PS 18:0_22:4

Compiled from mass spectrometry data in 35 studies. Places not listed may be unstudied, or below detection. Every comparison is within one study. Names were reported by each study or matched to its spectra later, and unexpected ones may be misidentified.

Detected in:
- brain (Mus musculus) | 3 studies
- heart (Mus musculus) | 2 studies
- CHO-K1 cells (Cricetulus griseus) | 1 study
- HCT116 cells (Homo sapiens) | 1 study
- iPSC-derived brain organoids (Homo sapiens) | 1 study
- colorectal tumor (Homo sapiens) | 1 study
- LIM1215 cells (Homo sapiens) | 1 study
- NCI-H460 cells (Homo sapiens) | 1 study
- skin fibroblasts (Homo sapiens) | 1 study
- 786-O xenograft tumor (Homo sapiens with Mus musculus) | 1 study
- cortical organoids (Homo sapiens) | 1 study
- meningioma (Homo sapiens) | 1 study
- OVCAR-8 cells (Homo sapiens) | 1 study
- 786-O cells (Homo sapiens) | 1 study
- cerebral cortex (Homo sapiens) | 1 study
- gastrocnemius muscle (Mus musculus) | 1 study
- lung (Mus musculus) | 1 study
- striatum (Mus musculus) | 1 study
- liver (Mus musculus) | 1 study
- bone marrow-derived osteoclasts (Mus musculus) | 1 study
- medial prefrontal cortex (Mus musculus) | 1 study
- skin wound (Mus musculus) | 1 study
- spleen B cells (Mus musculus) | 1 study
- skin (Mus musculus) | 1 study
- colon (Mus musculus) | 1 study
- hepatocytes (Mus musculus) | 1 study
- kidney (Mus musculus) | 1 study
- bone marrow-derived megakaryocytes (Mus musculus) | 1 study
- megakaryocytes (Mus musculus) | 1 study
- cerebral cortex (Mus musculus) | 1 study
- skeletal muscle satellite cells (Ovis aries) | 1 study
- cardiomyocytes (Rattus norvegicus) | 1 study
- liver (Sus scrofa) | 1 study

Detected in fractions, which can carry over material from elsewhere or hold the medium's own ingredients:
- brain, synaptic junctions (Mus musculus) | 1 study
- brain, crude synaptosomal fraction (Rattus norvegicus) | 1 study
- brain, synaptosomes (Rattus norvegicus) | 1 study
- brain, synaptic junctions (Rattus norvegicus) | 1 study

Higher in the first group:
- ischemia-reperfusion injury (45 days) vs uninjured, young mice — kidneys of male C57BL/6J mice — 2.2x (n=3)
- ischemia-reperfusion injury (45 days) vs uninjured, aged mice — kidneys of male C57BL/6J mice — 3.2x (n=3)
- day 7 thrombopoietin culture vs freshly isolated day 0 — megakaryocytes from bone marrow of C57BL/6J mice — 2x (n=3)

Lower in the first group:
- pre-IBD (high-fat diet plus antibiotics) vs healthy control — colon tissue of mice — 1.7x (n=6)
- FSG67 vs DMSO vehicle, both 7 days with thrombopoietin — megakaryocytes from bone marrow of C57BL/6J mice — 2.8x (n=3)
- Triacsin C vs DMSO vehicle, both 7 days with thrombopoietin — megakaryocytes from bone marrow of C57BL/6J mice — 2.1x (n=3)